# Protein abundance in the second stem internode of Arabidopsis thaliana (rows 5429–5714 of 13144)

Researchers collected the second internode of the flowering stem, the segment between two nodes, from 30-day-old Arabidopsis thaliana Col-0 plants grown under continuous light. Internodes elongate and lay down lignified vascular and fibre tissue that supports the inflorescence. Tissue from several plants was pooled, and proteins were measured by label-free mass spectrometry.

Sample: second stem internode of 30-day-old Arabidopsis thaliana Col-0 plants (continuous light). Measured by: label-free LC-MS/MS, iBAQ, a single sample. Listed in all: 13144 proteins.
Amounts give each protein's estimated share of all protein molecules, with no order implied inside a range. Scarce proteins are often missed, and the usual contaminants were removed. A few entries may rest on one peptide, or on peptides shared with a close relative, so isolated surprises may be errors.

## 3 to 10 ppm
- 3BETAHSD/D1 – 3beta-hydroxysteroid-dehydrogenase/decarboxylase isoform 1
- AAP1 – Amino acid permease 1
- ABCB26 – ABC transporter B family member 26, chloroplastic
- ABCB27 – ABC transporter B family member 27
- ABCD1 – ABC transporter D family member 1
- AED1 – Aspartyl protease AED1
- AGT3 – Alanine--glyoxylate aminotransferase 2 homolog 2, mitochondrial
- AHP5 – Histidine-containing phosphotransfer protein 5
- AKR4C9 – NADPH-dependent aldo-keto reductase, chloroplastic
- ALA1 – Phospholipid-transporting ATPase 1
- AMSH3 – AMSH-like ubiquitin thioesterase 3
- APS3 – ATP-sulfurylase 3, chloroplastic
- ARID4 – AT-rich interactive domain-containing protein 4
- At1g02180 – Ferredoxin-like protein
- At1g04780 – (thale cress) hypothetical protein
- At1g07210 – Small ribosomal subunit protein bS18c
- At1g07790 – Histone H2B.1
- At1g11330 – G-type lectin S-receptor-like serine/threonine-protein kinase At1g11330
- At1g11905 – Endoplasmic reticulum transmembrane protein
- At1g12500 – Probable sugar phosphate/phosphate translocator At1g12500
- At1g13635 – DNA glycosylase superfamily protein
- At1g15230 – Uncharacterized protein
- At1g16700 – NADH dehydrogenase [ubiquinone] iron-sulfur protein 8-B, mitochondrial
- At1g17350 – Probable complex I intermediate-associated protein 30
- At1g18700 – DNAJ heat shock N-terminal domain-containing protein
- At1g19240 – T29M8.11
- At1g19960 – T20H2.25 protein
- At1g20770 – Vacuolar ATPase assembly protein VMA22
- At1g21660 – AT1G21660 protein
- At1g22850 – (thale cress) hypothetical protein
- At1g24610 – (thale cress) hypothetical protein
- At1g43910 – AAA-ATPase At1g43910
- At1g44770 – At1g44770
- At1g47380 – Probable protein phosphatase 2C 12
- At1g48170 – Proteasome assembly chaperone
- At1g52370 – Large ribosomal subunit protein uL22c
- At1g63010 – SPX domain-containing membrane protein At1g63010
- At1g64500 – F1N19.7
- At1g69980 – At1g69980
- AT1G70480
- At1g71810 – Uncharacterized aarF domain-containing protein kinase At1g71810, chloroplastic
- At1g75460 – ATP-dependent protease La (LON) domain protein
- At1g76050 – RNA pseudouridine synthase 2, chloroplastic
- At1g77122 – At1g77122
- At1g78800 – Alpha-1,3/1,6-mannosyltransferase ALG2
- At1g79060 – Uncharacterized protein
- At2g04940 – Phospholipid scramblase
- At2g06010 – AT2G06010 protein
- At2g20060 – Large ribosomal subunit protein uL4m
- At2g26680 – Expressed protein
- At2g30710 – Expressed protein
- At2g32450 – Uncharacterized TPR repeat-containing protein At2g32450
- AT2G34510
- At2g35585 – Cystic fibrosis transmembrane conductance regulator
- At2g36290 – Alpha/beta-Hydrolases superfamily protein
- At2g37680 – Glucose-induced degradation-like protein
- At2g40020 – Nucleolar histone methyltransferase-related protein
- At2g40280 – Probable methyltransferase PMT23
- At2g41950 – At2g41950/T6D20.26
- At2g42320 – Uncharacterized protein At2g42320
- At3g01810 – Uncharacterized protein At3g01810
- At3g03340 – Uncharacterized protein At3g03340
- At3g04650 – AT3g04650/F7O18_13
- At3g04710 – (thale cress) hypothetical protein
- At3g07170 – AT3G07170 protein
- At3g10080 – Germin-like protein subfamily 3 member 2
- At3g10840 – Alpha/beta-Hydrolases superfamily protein
- At3g11320 – Probable sugar phosphate/phosphate translocator At3g11320
- At3g15800 – glucan endo-1,3-beta-D-glucosidase
- At3g22970 – Uncharacterized protein
- At3g22980 – Elongation factor-like 1
- At3g24360 – 3-hydroxyisobutyryl-CoA hydrolase-like protein 4, mitochondrial
- At3g24570 – Peroxisomal membrane 22 kDa (Mpv17/PMP22) family protein
- At3g25640 – Protein MIZU-KUSSEI 1
- At3g28700 – Protein arginine methyltransferase NDUFAF7
- AT3G42850
- At3g45740 – Hydrolase family protein / HAD-superfamily protein
- At3g48460 – GDSL esterase/lipase At3g48460
- At3g51580 – (thale cress) hypothetical protein
- At3g52570 – AT3g52570/F22O6_50
- AT3G52660
- At3g53560 – Uncharacterized protein
- At3g55020 – Ypt/Rab-GAP domain of gyp1p superfamily protein
- AT3G56010
- AT3G56750
- At3g57320 – Threonine-tRNA ligase 2
- At3g58180 – Deoxyhypusine hydroxylase
- At3g58530 – F-box protein At3g58530
- At3g59650 – Large ribosomal subunit protein mL43
- At3g62140 – FAM192A/Fyv6 N-terminal domain-containing protein
- At3g62240 – Putative zinc-finger protein
- AT4G02120
- At4g03120 – U1 small nuclear ribonucleoprotein C
- At4g11270 – Uncharacterized protein At4g11270
- At4g11410 – NAD(P)-binding Rossmann-fold superfamily protein
- At4g13400 – Uncharacterized protein AT4g13400
- AT4G14000
- At4g15520 – tRNA/rRNA methyltransferase SpoU type domain-containing protein
- At4g19150 – Ankyrin repeat family protein
- At4g24805 – (thale cress) hypothetical protein
- At4g24810 – Uncharacterized protein At4g24810
- At4g26160 – Thioredoxin-like 2-1, chloroplastic
- At4g26965 – NADH dehydrogenase [ubiquinone] 1 alpha subcomplex subunit 12
- At4g28740 – LOW PSII ACCUMULATION-like protein
- At4g31115 – DUF1997 family protein, putative (DUF1997)
- At4g31460 – Large ribosomal subunit protein bL28m
- At4g33480 – At4g33480
- At4g36960 – RRM domain-containing protein
- At4g37330 – Cytochrome P450 like protein
- At4g38670 – Thaumatin-like protein
- At4g39860 – DUF4057 domain-containing protein
- At5g01210 – AT5g01210/F7J8_190
- At5g10020 – Probable inactive receptor kinase At5g10020
- At5g11700 – Uncharacterized protein At5g11700
- At5g20200 – Nucleoporin-like protein
- At5g39080 – Uncharacterized protein
- At5g41761 – DUF7722 domain-containing protein
- At5g41770 – Crooked neck protein, putative / cell cycle protein
- AT5G43100
- At5g44390 – Berberine bridge enzyme-like 25
- At5g49110 – Fanconi anemia group I-like protein
- AT5G51410
- At5g51840 – RAB6-interacting golgin
- At5g52580 – TBC1 domain family member 15
- At5g54240 – Uncharacterized protein At5g54240
- AT5G54870
- At5g57950 – PDZ domain-containing protein
- At5g62290 – Chloride conductance regulatory protein ICln
- At5g66470 – GTPase ERA-like, chloroplastic
- ATMAP4K
- AUG4 – AUGMIN subunit 4
- AUXI1 – Auxilin-related protein 1
- AVT3C – Amino acid transporter AVT3C
- AVT6A – Amino acid transporter AVT6A
- BAM1 – Beta-amylase 1, chloroplastic
- BGLU10 – Beta-glucosidase 10
- BIG1 – Brefeldin A-inhibited guanine nucleotide-exchange protein 1
- BRCC36A
- BT1 – Adenine nucleotide transporter BT1, chloroplastic/mitochondrial
- CAM1
- CAMTA6 – Calmodulin-binding transcription activator 6
- CCB4 – Protein COFACTOR ASSEMBLY OF COMPLEX C SUBUNIT B CCB4, chloroplastic
- CDC48E – Cell division control protein 48 homolog E
- CID4 – Polyadenylate-binding protein-interacting protein 4
- CKA3 – Casein kinase II subunit alpha-3
- CKL11 – Casein kinase 1-like protein 11
- CML42 – Calcium-binding protein CML42
- COPT6 – Copper transporter 6
- COX17-2 – Cytochrome c oxidase copper chaperone 2
- CRY2 – Cryptochrome-2
- CXE1 – Probable carboxylesterase 1
- CYP714A2 – Cytochrome P450 714A2
- CYP72A11 – Cytochrome P450 72A11
- DER2.2 – Derlin-2.2
- DHS – Deoxyhypusine synthase
- DTX35 – Protein DETOXIFICATION 35
- EAP3 – Protein ENDOPLASMIC RETICULUM-ARRESTED PEN3
- ECT1 – YTH domain-containing protein ECT1
- ECT4 – YTH domain-containing protein ECT4
- EDR2 – Protein ENHANCED DISEASE RESISTANCE 2
- EIN2 – Ethylene-insensitive protein 2
- ELC – Protein ELC
- ELF9
- ELP4 – Elongator complex protein 4
- EML3 – Protein EMSY-LIKE 3
- ENDO4 – Endonuclease 4
- EP3 – Endochitinase EP3
- FKBP17-1 – Peptidyl-prolyl cis-trans isomerase FKBP17-1, chloroplastic
- FPS2 – Farnesyl pyrophosphate synthase 2
- FSD3 – Superoxide dismutase [Fe] 3, chloroplastic
- GATA25 – GATA transcription factor 25
- GAUT13 – Probable galacturonosyltransferase 13
- GAUT4 – Probable galacturonosyltransferase 4
- GCP3 – Gamma-tubulin complex component 3
- GET1 – Protein GET1
- GGH1 – Gamma-glutamyl hydrolase 1
- GH3.9 – Putative indole-3-acetic acid-amido synthetase GH3.9
- GNAT9 – GCN5-related N-acetyltransferase 9
- GNT2 – Alpha-1,6-mannosyl-glycoprotein 2-beta-N-acetylglucosaminyltransferase
- GOS11 – Golgi SNAP receptor complex member 1-1
- GPAT4 – Glycerol-3-phosphate 2-O-acyltransferase 4
- GSTF11 – Glutathione S-transferase F11
- GSTF7 – Glutathione S-transferase F7
- GSTU7 – Glutathione S-transferase U7
- GT-2 – Trihelix transcription factor GT-2
- GULLO6 – Probable L-gulonolactone oxidase 6
- HPR3 – Glyoxylate/hydroxypyruvate reductase HPR3
- HSR4 – Protein HYPER-SENSITIVITY-RELATED 4
- IP5P3 – Type IV inositol polyphosphate 5-phosphatase 3
- IPI:B2
- IPS2 – Inositol-3-phosphate synthase isozyme 2
- IQD30 – Protein IQ-DOMAIN 30
- KEG – E3 ubiquitin-protein ligase KEG
- LCAT3 – Phospholipase A(1) LCAT3
- LECRK19 – L-type lectin-domain containing receptor kinase I.9
- LFR – Armadillo repeat-containing protein LFR
- LSG1-2 – GTPase LSG1-2
- LTPG7 – Non-specific lipid transfer protein GPI-anchored 7
- M3KE1 – MAP3K epsilon protein kinase 1
- MANP – Putative mannan endo-1,4-beta-mannosidase P
- MAP65-6 – 65-kDa microtubule-associated protein 6
- MBD1 – Methyl-CpG-binding domain-containing protein 1
- MES18 – Methylesterase 18
- MIK2 – MDIS1-interacting receptor like kinase 2
- MIP3 – Sec1 family domain-containing protein MIP3
- MKK3 – Mitogen-activated protein kinase kinase 3
- MLO10 – MLO-like protein 10
- MOS1 – Protein MODIFIER OF SNC1 1
- MPK2 – Mitogen-activated protein kinase 2
- MPK8 – Mitogen-activated protein kinase 8
- MSSP1 – Monosaccharide-sensing protein 1
- NAA20 – N-terminal acetyltransferase B complex catalytic subunit NAA20
- NADK3 – NADH kinase
- NEDD1 – Protein NEDD1
- NFD2 – Protein NUCLEAR FUSION DEFECTIVE 2
- NPC1 – Non-specific phospholipase C1
- NPF2.9 – Protein NRT1/ PTR FAMILY 2.9
- NUP85 – Nuclear pore complex protein NUP85
- OXA1L – Mitochondrial inner membrane protein OXA1-like
- P23-2 – Co-chaperone protein p23-2
- P67 – Pentatricopeptide repeat-containing protein At4g16390, chloroplastic
- PABN3 – Polyadenylate-binding protein 3
- PAGR – Protein PECTIC ARABINOGALACTAN SYNTHESIS-RELATED
- PAM68 – Protein PAM68, chloroplastic
- PAP11 – Probable plastid-lipid-associated protein 11, chloroplastic
- PAP5 – Probable plastid-lipid-associated protein 5, chloroplastic
- PBC2 – Proteasome subunit beta type-3-B
- PDL2 – Pterin-4-alpha-carbinolamine dehydratase 2, mitochondrial
- PDV2 – Plastid division protein PDV2
- PGR – Protein PGR
- PP2A3 – Serine/threonine-protein phosphatase PP2A-3 catalytic subunit
- PPX1 – Serine/threonine-protein phosphatase PP-X isozyme 1
- PUX13 – Plant UBX domain-containing protein 13
- PYM – Partner of Y14 and mago
- RABH1E – Ras-related protein RABH1e
- RBM25 – RNA-binding motif protein 25
- RDM4 – RNA-directed DNA methylation 4
- RER1B – Protein RER1B
- RFC1 – Replication factor C subunit 1
- RFC4 – Replication factor C subunit 4
- RH5 – DEAD-box ATP-dependent RNA helicase 5
- RPI1 – Probable ribose-5-phosphate isomerase 1
- RPL2-C – Large ribosomal subunit protein uL2my, C-terminal part
- RPP13L4 – Disease resistance RPP13-like protein 4
- RRC1 – Protein RRC1
- RRP4 – Exosome complex component RRP4 homolog
- RS2Z32 – Serine/arginine-rich splicing factor RS2Z32
- RS31 – Serine/arginine-rich splicing factor RS31
- RWA4 – Protein REDUCED WALL ACETYLATION 4
- SAC9 – Probable phosphoinositide phosphatase SAC9
- SBT1.2 – Subtilisin-like protease SBT1.2
- SCPL46 – Serine carboxypeptidase-like 46
- SDC – Serine decarboxylase
- SDH7A – Succinate dehydrogenase subunit 7A, mitochondrial
- SEU – Transcriptional corepressor SEUSS
- SIA2 – Sialyltransferase-like protein 2
- SINE1 – Protein SINE1
- SPS4 – Sucrose-phosphate synthase 4
- STA1 – Protein STABILIZED1
- STP4 – Sugar transport protein 4
- SWAP1 – SUPPRESSOR-OF-WHITE-APRICOT/SURP RNA-binding domain containing protein 1
- SWEETIE – Protein SWEETIE
- TBL3 – Protein trichome birefringence-like 3
- THG1 – tRNA(His) guanylyltransferase 1
- TMN6 – Transmembrane 9 superfamily member 6
- TOR – Serine/threonine-protein kinase TOR
- TPS8 – Probable alpha,alpha-trehalose-phosphate synthase [UDP-forming] 8
- UBC5 – Ubiquitin-conjugating enzyme E2 5
- UBP24 – Ubiquitin carboxyl-terminal hydrolase 24
- UGT89B1 – Flavonol 3-O-glucosyltransferase UGT89B1
- UNE12 – Transcription factor UNE12
- URE – Urease
- VPS25 – Vacuolar protein sorting-associated protein 25
- VPS35B – Vacuolar protein sorting-associated protein 35B
- VPS60-1 – Vacuolar protein sorting-associated protein 60.1
- VSR7 – Vacuolar-sorting receptor 7
- VUP1 – Vascular-related unknown protein 1
- WDL2 – Protein WVD2-like 2
- WRKY1 – WRKY transcription factor 1
- XI-2 – Myosin-6
- XRN3 – 5'-3' exoribonuclease 3
- XTH20 – Xyloglucan endotransglucosylase/hydrolase protein 20
- XTH22 – Xyloglucan endotransglucosylase/hydrolase protein 22
- XTH9 – Xyloglucan endotransglucosylase/hydrolase protein 9
- YAB5 – Axial regulator YABBY 5
- ycf2-A – Protein Ycf2